DG 18:1_18:2

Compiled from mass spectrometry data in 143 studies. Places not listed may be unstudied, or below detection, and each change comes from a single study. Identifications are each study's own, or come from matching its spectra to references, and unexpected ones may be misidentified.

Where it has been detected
blood plasma (Homo sapiens) | 18 studies
blood serum (Homo sapiens) | 10 studies
blood serum (Mus musculus) | 9 studies
liver (Mus musculus) | 9 studies
feces (Homo sapiens) | 5 studies
cecal contents (Mus musculus) | 5 studies
heart (Mus musculus) | 5 studies
blood plasma (Mus musculus) | 4 studies
breast milk (Homo sapiens) | 3 studies
feces (Mus musculus) | 3 studies
root (Arabidopsis thaliana) | 2 studies
shoot (Arabidopsis thaliana) | 2 studies
milk (Bos taurus) | 2 studies
head (Drosophila melanogaster) | 2 studies
intestinal contents (Larimichthys crocea) | 2 studies
lung (Mus musculus) | 2 studies
colon (Mus musculus) | 2 studies
gastrocnemius muscle (Mus musculus) | 2 studies
colon contents (Mus musculus) | 2 studies
quadriceps muscle (Mus musculus) | 2 studies
grain (Oryza sativa) | 2 studies
seed (Amaranthus caudatus) | 1 study
seed (Amaranthus cruentus) | 1 study
seed (Amaranthus hypochondriacus) | 1 study
embryo (Anopheles gambiae) | 1 study
seed (Arabidopsis thaliana) | 1 study
taproot (Beta vulgaris) | 1 study
wing (Bombyx mori) | 1 study
BmN cells (Bombyx mori) | 1 study
milk (Bos grunniens) | 1 study
rumen fluid (Bos taurus) | 1 study
blood serum (Bos taurus) | 1 study
milk (Bubalus bubalis) | 1 study
milk (Camelus bactrianus) | 1 study
milk (Capra hircus) | 1 study
seed (Coffea arabica) | 1 study
kidney marrow (Danio rerio) | 1 study
whole body (Drosophila melanogaster) | 1 study
liver (Eleutheronema tetradactylum) | 1 study
cultured cells (Emiliania huxleyi) | 1 study
cultured cells (Emiliania huxleyi with Emiliania huxleyi virus) | 1 study
milk (Equus asinus) | 1 study
milk (Equus caballus) | 1 study
feces (Felis catus) | 1 study
Huh7 cells (Homo sapiens) | 1 study
HL-60 cells (Homo sapiens) | 1 study
HEK293T cells (Homo sapiens) | 1 study
iPSC-derived brain organoids (Homo sapiens) | 1 study
colostrum (Homo sapiens) | 1 study
LIM1215 cells (Homo sapiens) | 1 study
stomach (Homo sapiens) | 1 study
diabetic foot ulcer (Homo sapiens with Staphylococcus aureus) | 1 study
seminal plasma (Homo sapiens) | 1 study
N/TERT-1 cells (Homo sapiens) | 1 study
bronchial epithelial lining fluid (Homo sapiens) | 1 study
nasal lavage fluid (Homo sapiens) | 1 study
sputum (Homo sapiens) | 1 study
Ramos cells (Homo sapiens) | 1 study
saliva (Homo sapiens) | 1 study
PC-3M cells (Homo sapiens) | 1 study
patient-derived xenograft tumor (Homo sapiens with Mus musculus) | 1 study
breast tumor (Homo sapiens) | 1 study
leukocytes (Homo sapiens) | 1 study
meningioma (Homo sapiens) | 1 study
HepG2 cells (Homo sapiens) | 1 study
milk (Homo sapiens) | 1 study
pancreas (Homo sapiens) | 1 study
Panc 10.05 cells (Homo sapiens) | 1 study
breast cancer cell lines (Homo sapiens) | 1 study
ISE6 cells (Ixodes scapularis) | 1 study
ISE6 cells (Ixodes scapularis with Anaplasma phagocytophilum) | 1 study
ISE6 cells (Ixodes scapularis with Borrelia burgdorferi) | 1 study
ISE6 cells (Ixodes scapularis with Rickettsia buchneri) | 1 study
seed (Medicago truncatula) | 1 study
EO771 cells (Mus musculus) | 1 study
bone marrow-derived osteoclasts (Mus musculus) | 1 study
skin wound (Mus musculus) | 1 study
tear fluid (Mus musculus) | 1 study
MSIE cells (Mus musculus) | 1 study
C2C12 cells (Mus musculus) | 1 study
hepatocytes (Mus musculus) | 1 study
left ventricle (Mus musculus) | 1 study
milk (Mus musculus) | 1 study
colon contents (Mus musculus with Toxoplasma gondii) | 1 study
subcutaneous adipose tissue (Mus musculus) | 1 study
epididymal white adipose tissue (Mus musculus) | 1 study
skeletal muscle (Mus musculus) | 1 study
visceral white adipose tissue (Mus musculus) | 1 study
embryonic stem cells (Mus musculus) | 1 study
prostate (Mus musculus) | 1 study
placenta (Mus musculus) | 1 study
cerebral cortex (Mus musculus) | 1 study
kidney (Mus musculus) | 1 study
brain (Mus musculus) | 1 study
colon contents (Mus musculus with Trichinella spiralis) | 1 study
skeletal muscle satellite cells (Ovis aries) | 1 study
milk (Ovis aries) | 1 study
left ventricle (Papio anubis) | 1 study
blood serum (Rattus norvegicus) | 1 study
feces (Rattus norvegicus) | 1 study
blood serum (Sus scrofa) | 1 study
biceps femoris muscle (Sus scrofa) | 1 study
backfat (Sus scrofa) | 1 study
abdominal subcutaneous adipose tissue (Sus scrofa) | 1 study
perivascular adipose tissue (Sus scrofa) | 1 study
bone marrow adipose tissue (Sus scrofa) | 1 study
mesenteric adipose tissue (Sus scrofa) | 1 study
epicardial adipose tissue (Sus scrofa) | 1 study
omental adipose tissue (Sus scrofa) | 1 study
subcutaneous adipose tissue (Sus scrofa) | 1 study
intermuscular adipose tissue (Sus scrofa) | 1 study
mammary adipose tissue (Sus scrofa) | 1 study
pericardial adipose tissue (Sus scrofa) | 1 study
perirenal adipose tissue (Sus scrofa) | 1 study
retroperitoneal adipose tissue (Sus scrofa) | 1 study
spleen-associated adipose tissue (Sus scrofa) | 1 study
milk (Sus scrofa) | 1 study
liver (Sus scrofa) | 1 study
pupa (Telenomus remus) | 1 study
blubber (Tursiops truncatus) | 1 study
berry (Vitis vinifera) | 1 study

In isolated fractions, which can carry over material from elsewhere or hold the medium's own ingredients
Huh7 cells, Golgi apparatus (Homo sapiens) | 1 study

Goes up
backfat of finishing pigs; 30% DDGS diet vs control diet: 1.7-fold (n=6)
EDTA blood plasma of adults; transplant recipients at acute GvHD onset vs healthy sibling donors: 1.6-fold (n=12)
human EDTA blood plasma from adults in HLA-identical sibling stem cell transplant pairs; transplant recipients without GVHD (day 90) vs healthy sibling donors: 1.7-fold (n=30)
human EDTA blood plasma from adults in HLA-identical sibling stem cell transplant pairs; transplant recipients at acute GVHD onset vs healthy sibling donors: 1.9-fold (n=26)
human blood plasma; FH-deficient RCC vs no-tumor controls: 1.7-fold (n=10)
serum of adult COVID-19 patients without major comorbidities; fatal vs asymptomatic COVID-19: 1.5-fold (n=16)
blood serum of Holstein dairy cattle; lactating cows vs heifers, both under normal conditions: 2.1-fold (n=6)
liver of mice; methionine-choline deficient diet vs control diet: 3-fold (n=6)
immortalized mouse small intestinal epithelial (MSIE) cells; 2 mM butyrate (2 days) vs untreated: 1.7-fold (n=4)
dorsolateral prostate lobes of 24-week-old FVB mice; high-fat diet vs control diet, both wild type: 2.7-fold (n=6)
skin biopsies from the lower leg of older human adults; acute wound edge day 1 vs unwounded skin: 4-fold (n=13)
skin biopsies from the lower leg of older human adults; acute wound edge day 7 vs unwounded skin: 18-fold (n=13)
skin biopsies from the lower leg of older human adults; acute wound edge day 7 vs day 1: 2.7-fold (n=13)
skin biopsies from the lower leg of older human adults; chronic venous ulcer edge vs unwounded skin: 2.8-fold (n=9)
bodies (thorax and abdomen) of adult male Drosophila melanogaster (w1118CS); high sugar diet (7 days) vs control diet, both fasted: 1.8-fold (n=5)

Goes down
colonic contents of female C57BL/6J mice; acute Toxoplasma gondii ME49 infection (day 10) vs PBS-gavaged uninfected: 3-fold (n=6)
embryos laid by blood-fed Anopheles gambiae females; 36-38 h vs 4-6 h after laying, dsGFP control embryos: 1.7-fold (n=3)
epididymal white adipose tissue of adult male C57BL/6J mice; high-fat diet vs standard diet, wild type: 1.7-fold (n=5)
colonic feces of Sprague-Dawley rats; podophyllotoxin vs control: 4.7-fold (n=7)
liver of adult male C57BL/6J mice; high-fat diet vs standard diet, wild type: 2.2-fold (n=5)
liver of adult male C57BL/6J mice; high-fat diet vs standard diet, NQO1 transgenic: 2-fold (n=5)
dorsolateral prostate lobes of 24-week-old FVB mice; Hi-MYC vs wild type, both on high-fat diet: 1.6-fold (n=6)
skeletal muscle of adult male C57BL/6J mice; high-fat diet vs standard diet, wild type: 2.8-fold (n=5)
skeletal muscle of adult male C57BL/6J mice; high-fat diet vs standard diet, NQO1 transgenic: 2.9-fold (n=5)
taproots of greenhouse-grown sugarbeet (Beta vulgaris) plants; 40 d storage at 12 °C vs at harvest: 1.6-fold (n=6)
taproots of greenhouse-grown sugarbeet (Beta vulgaris) plants; storage at 12 °C vs 5 °C, both for 40 d: 2.4-fold (n=6)
taproots of greenhouse-grown sugarbeet (Beta vulgaris) plants; storage at 12 °C vs 5 °C, both for 120 d: 2.3-fold (n=6)
visceral white adipose tissue of adult male C57BL/6J mice; high-fat diet vs standard diet, NQO1 transgenic: 3-fold (n=5)